# PC O-16:0_18:1

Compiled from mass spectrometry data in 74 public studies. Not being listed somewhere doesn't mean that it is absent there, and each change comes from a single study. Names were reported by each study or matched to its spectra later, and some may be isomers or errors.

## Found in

- blood plasma (Homo sapiens): 8 studies
- liver (Mus musculus): 7 studies
- blood serum (Mus musculus): 5 studies
- blood serum (Homo sapiens): 4 studies
- A549 cells (Homo sapiens): 2 studies
- colon (Mus musculus): 2 studies
- testis (Mus musculus): 2 studies
- brain (Mus musculus): 2 studies
- heart (Mus musculus): 2 studies
- blood serum (Rattus norvegicus): 2 studies
- skin (Anas platyrhynchos): 1 study
- blood serum (Bos taurus): 1 study
- mammary epithelial cells (Bos taurus): 1 study
- blood serum (Canis lupus familiaris): 1 study
- lung (Canis lupus familiaris): 1 study
- lung (Canis lupus familiaris with Toxocara canis): 1 study
- blood plasma (Capra hircus): 1 study
- semen (Capra hircus): 1 study
- hindgut (Cyprinus carpio): 1 study
- hindgut (Cyprinus carpio with Aeromonas hydrophila): 1 study
- kidney marrow (Danio rerio): 1 study
- peripheral blood mononuclear cells (Homo sapiens): 1 study
- HL-60 cells (Homo sapiens): 1 study
- nasal lavage fluid (Homo sapiens): 1 study
- HEK293T cells (Homo sapiens): 1 study
- MDA-MB-231 cells (Homo sapiens): 1 study
- skin fibroblasts (Homo sapiens): 1 study
- tear fluid (Homo sapiens): 1 study
- N/TERT-1 cells (Homo sapiens): 1 study
- A549 cells (Homo sapiens with Alphainfluenzavirus influenzae): 1 study
- cortical organoids (Homo sapiens): 1 study
- gastric cancer cell lines (Homo sapiens): 1 study
- regulatory T cells (Homo sapiens): 1 study
- OVCAR-8 cells (Homo sapiens): 1 study
- corpus callosum (Homo sapiens): 1 study
- sperm (Mus musculus): 1 study
- hippocampus (Mus musculus): 1 study
- tumor-associated macrophages (Mus musculus): 1 study
- hepatocytes (Mus musculus): 1 study
- left ventricle (Mus musculus): 1 study
- gastrocnemius muscle (Mus musculus): 1 study
- liver tumor (Mus musculus): 1 study
- stomach (Mus musculus): 1 study
- RAW264.7 cells (Mus musculus): 1 study
- megakaryocytes (Mus musculus): 1 study
- left ventricle (Papio anubis): 1 study
- blood plasma (Rattus norvegicus): 1 study
- liver (Rattus norvegicus): 1 study
- colon (Rattus norvegicus): 1 study
- oocytes (Sus scrofa): 1 study

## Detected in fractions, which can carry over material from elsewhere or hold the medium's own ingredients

- Huh7 cells, Golgi apparatus (Homo sapiens): 1 study
- glioblastoma stem cells, culture medium (Homo sapiens): 1 study
- glioblastoma stem cells, culture medium (Homo sapiens with Rattus norvegicus): 1 study
- adipocytes, culture medium (Homo sapiens): 1 study
- brain organoids, culture medium (Rattus norvegicus): 1 study

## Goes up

- liver of male ICR mice; tetracycline vs saline: 1.7× (n=7)